**Metabolites annotated in Osmanthus fragrans leaves by negative-mode LC-MS**

Leaves of potted four-year-old sweet osmanthus (Osmanthus fragrans) from two cultivars, 'Luo Cai 16' and 'Liu Ye Su Gui', were sampled at 24 °C and then at 10, 4 and 0 °C during stepwise cooling. Each sample pooled the mature upper and middle leaves of several plants. Extracts were profiled by reversed-phase LC-MS in negative ionization mode, and features were putatively annotated against a plant metabolite library. The list covers compounds reported across all cultivars and temperatures together.

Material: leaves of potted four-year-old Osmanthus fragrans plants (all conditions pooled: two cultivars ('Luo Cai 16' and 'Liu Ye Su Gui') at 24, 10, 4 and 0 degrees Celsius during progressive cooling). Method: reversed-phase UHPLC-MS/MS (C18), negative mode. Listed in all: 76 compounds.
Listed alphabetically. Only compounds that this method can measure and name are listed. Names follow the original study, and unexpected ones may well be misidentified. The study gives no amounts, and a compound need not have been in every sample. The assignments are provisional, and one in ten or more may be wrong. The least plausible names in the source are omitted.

1-Hydroxypinoresinol 1-glucoside
1-O-Feruloyl-beta-D-glucose
10,16-Dihydroxyhexadecanoic acid
10-Acetoxyoleuropein
12,13-DiHOME
12-Hydroxyjasmonic acid
12-OPDA
13-HOTrE
16-Hydroxyhexadecanoic acid
2-(3,4-Dihydroxyphenylethyl)-6-epi-elenolate
2-Hydroxyglutaric acid
2-Isopropylmalic acid
3-Isopropylmalic acid
3-Methyl-2-oxovaleric acid
9,10,13-TriHOME
9,12,13-TriHOME
Abscisic acid
Aconitic acid
Acteoside
Apigenin
Apigenin 7-glucoside
Arabinose
Ascorbic acid
Aspartic acid
Azelaic acid
Caffeic acid
Caffeoylquinic acid
Citric acid
Coniferyl alcohol
Cryptochlorogenic acid
Deoxyuridine
DGMG 18:3
FA 18:2;O3
Ferulic acid
Galactinol
Galloylhexose
Gluconic acid
Glucose
Glutamine
Guanosine
Hydroxytyrosol
Isoacteoside
Isocitric acid
Kaempferol 3-O-rutinoside
Lariciresinol
Leu-Glu
Ligustroside
LPC 18:1
LPC 18:2
LPE 16:0
LPE 18:1
LPE 18:2
LPE 18:3
LPI 16:0
Luteolin
Luteolin 7-glucoside
Malic acid
Maslinic acid
MGMG 18:2
MGMG 18:3
Oleoside 11-methyl ester
Oleuropein
Oleuropein aglycone
Osmanthuside A
Osmanthuside B
Osmanthuside H
Pantothenic acid
Phosphate
Protocatechuic acid
Raffinose
Rutin
Secoisolariciresinol
Sucrose
Threonic acid
Uridine
Vanillic acid

Many of the names are secoiridoids and phenylethanoids typical of the olive family, including oleuropein, ligustroside, oleoside 11-methyl ester, acteoside and several osmanthusides. Galactinol and raffinose from the raffinose-family oligosaccharide pathway appear alongside sucrose and glucose, as do oxylipins such as 12-OPDA, 12-hydroxyjasmonic acid and trihydroxy fatty acids. All identities are putative annotations from mass and fragmentation matching, and no amounts were reported.